== Leaf metabolite levels across Arabidopsis thaliana Mediator mutants after mock or Pseudomonas syringae infiltration, by negative-mode LC-MS ==

Leaves of wild-type Col-0 Arabidopsis thaliana and T-DNA insertion mutants in four Mediator subunits (med16, med18, med25 and the kinase-module subunit cdk8) were infiltrated with buffer or with Pseudomonas syringae pv. tomato DC3000 and harvested after 24 or 72 h. Mediator is a multi-subunit co-regulator that relays signals from transcription factors to RNA polymerase II. In this study med16 and cdk8 were more susceptible to this pathogen and med25 more resistant.

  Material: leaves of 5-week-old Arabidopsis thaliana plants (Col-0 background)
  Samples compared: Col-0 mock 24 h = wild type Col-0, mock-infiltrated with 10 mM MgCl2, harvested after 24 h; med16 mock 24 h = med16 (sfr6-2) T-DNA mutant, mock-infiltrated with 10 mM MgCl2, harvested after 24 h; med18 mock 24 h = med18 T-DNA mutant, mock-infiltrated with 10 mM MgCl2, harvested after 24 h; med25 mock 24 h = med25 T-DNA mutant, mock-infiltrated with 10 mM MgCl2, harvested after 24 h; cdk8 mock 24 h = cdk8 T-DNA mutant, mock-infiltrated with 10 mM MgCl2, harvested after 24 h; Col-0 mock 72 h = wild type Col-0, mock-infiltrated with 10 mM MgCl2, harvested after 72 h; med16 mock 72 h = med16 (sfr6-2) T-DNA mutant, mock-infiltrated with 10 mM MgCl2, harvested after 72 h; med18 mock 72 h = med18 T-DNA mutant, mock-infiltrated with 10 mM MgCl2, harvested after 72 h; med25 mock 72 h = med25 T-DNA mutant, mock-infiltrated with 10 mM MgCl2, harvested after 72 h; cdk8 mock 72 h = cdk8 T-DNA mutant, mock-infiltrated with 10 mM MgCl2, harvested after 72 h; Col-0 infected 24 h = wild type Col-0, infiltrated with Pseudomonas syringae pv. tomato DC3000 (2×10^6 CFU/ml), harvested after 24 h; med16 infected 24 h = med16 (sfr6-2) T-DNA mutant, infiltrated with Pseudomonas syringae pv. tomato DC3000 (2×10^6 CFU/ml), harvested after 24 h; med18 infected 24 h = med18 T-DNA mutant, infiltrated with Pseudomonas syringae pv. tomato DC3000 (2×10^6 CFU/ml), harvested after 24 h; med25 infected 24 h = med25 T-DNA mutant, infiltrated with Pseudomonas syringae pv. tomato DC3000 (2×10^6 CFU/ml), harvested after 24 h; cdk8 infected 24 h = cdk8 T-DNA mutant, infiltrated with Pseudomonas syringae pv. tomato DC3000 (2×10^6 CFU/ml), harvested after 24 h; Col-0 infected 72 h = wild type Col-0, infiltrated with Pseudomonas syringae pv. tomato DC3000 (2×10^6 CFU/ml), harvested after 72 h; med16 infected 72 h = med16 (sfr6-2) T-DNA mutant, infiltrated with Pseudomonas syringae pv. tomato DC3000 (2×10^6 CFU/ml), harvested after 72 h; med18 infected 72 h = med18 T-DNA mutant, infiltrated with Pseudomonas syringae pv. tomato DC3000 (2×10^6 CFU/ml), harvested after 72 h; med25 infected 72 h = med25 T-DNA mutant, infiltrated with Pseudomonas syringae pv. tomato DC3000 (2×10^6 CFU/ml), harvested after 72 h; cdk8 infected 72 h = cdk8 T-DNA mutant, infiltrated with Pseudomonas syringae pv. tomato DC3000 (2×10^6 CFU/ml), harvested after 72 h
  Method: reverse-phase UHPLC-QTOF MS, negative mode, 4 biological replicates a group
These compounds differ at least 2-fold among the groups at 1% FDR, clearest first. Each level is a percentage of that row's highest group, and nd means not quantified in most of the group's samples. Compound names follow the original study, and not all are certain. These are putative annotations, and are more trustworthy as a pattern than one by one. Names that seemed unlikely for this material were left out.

molecule	Col-0 mock 24 h	med16 mock 24 h	med18 mock 24 h	med25 mock 24 h	cdk8 mock 24 h	Col-0 mock 72 h	med16 mock 72 h	med18 mock 72 h	med25 mock 72 h	cdk8 mock 72 h	Col-0 infected 24 h	med16 infected 24 h	med18 infected 24 h	med25 infected 24 h	cdk8 infected 24 h	Col-0 infected 72 h	med16 infected 72 h	med18 infected 72 h	med25 infected 72 h	cdk8 infected 72 h
(3,4,5,6-Tetrahydroxyoxan-2-yl)methyl 4-hydroxybenzoate	7	8	6	23	4	6	23	26	29	2	24	32	21	52	17	87	93	90	100	90
Glucobrassicin	24	26	73	25	26	5	30	88	15	19	3	17	43	2	1	22	51	100	15	48
2,4-Dihydroxybenzoic acid	9	7	8	24	7	6	13	30	38	5	22	18	22	66	30	37	41	46	100	57
3-Hydroxyisovaleric acid	13	10	9	9	11	9	10	8	10	7	9	10	9	10	9	30	42	34	14	100
Inosine	41	34	32	27	33	17	22	19	7	9	20	27	16	18	27	51	100	45	20	97
Jasmonic acid	3	11	3	9	6	2	9	6	7	6	6	36	4	6	12	17	100	10	8	65
7-epi-12-Hydroxyjasmonic acid glucoside	19	8	10	13	17	12	8	8	13	10	14	11	8	20	21	56	49	32	32	100
Neoglucobrassicin	100	25	28	55	24	85	41	38	50	18	83	38	26	45	19	35	45	16	38	19
Glutaric acid	32	24	21	25	23	20	26	25	24	18	22	23	17	22	22	48	100	84	40	86
Ketoleucine	22	23	16	14	14	22	33	21	14	13	18	24	17	23	21	36	58	36	21	100
Salicylic acid	23	27	46	35	36	19	33	46	21	26	82	90	84	100	94	29	83	55	37	41
2-Hydroxypalmitic acid	9	7	10	8	8	9	11	10	8	9	9	11	11	7	8	26	76	100	10	59
Aspartic acid	74	50	66	97	73	64	38	35	62	61	71	54	60	100	76	40	18	19	73	18
Glutathione disulfide	93	75	100	70	72	56	53	78	51	50	66	88	53	56	36	35	42	29	47	33
Astragalin	76	23	66	37	92	44	24	50	29	61	63	34	43	41	100	39	20	35	22	49
Succinic acid	69	25	34	47	49	66	33	60	46	59	100	41	62	58	81	94	59	73	59	97
AMP	29	33	25	57	35	57	63	44	81	51	64	57	44	100	67	61	50	40	89	46
Threonic acid	92	59	27	65	38	46	39	41	35	29	69	58	24	54	36	97	69	94	62	100
Glyceric acid	93	30	32	47	46	100	59	36	41	41	51	24	27	36	41	39	24	25	34	29
Pantothenic acid	46	44	48	50	41	42	57	54	55	39	45	51	45	49	44	62	100	74	81	96
Gluconic acid	57	28	35	62	44	46	33	33	51	35	53	29	36	62	49	73	38	56	68	100
Citric acid	98	56	100	70	84	85	60	100	64	84	84	70	87	72	88	86	41	82	61	64
Malic acid	61	39	51	56	50	61	46	66	48	50	64	45	57	65	57	100	40	71	96	62
2-Methylglutaric acid	100	62	75	64	81	65	57	58	49	58	63	52	59	53	70	44	48	46	37	49
2-Oxoglutaric acid	76	44	77	60	60	57	63	82	53	50	86	63	100	95	95	74	64	84	79	70

Salicylic acid is highest in infected leaves of every genotype at 24 h. At 72 h after infection, jasmonic acid is highest in med16, followed by cdk8, its 12-hydroxylated glucoside peaks in cdk8, and a hexose ester of 4-hydroxybenzoic acid rises to near-maximal levels in all genotypes. Neoglucobrassicin is highest in uninfected wild-type leaves.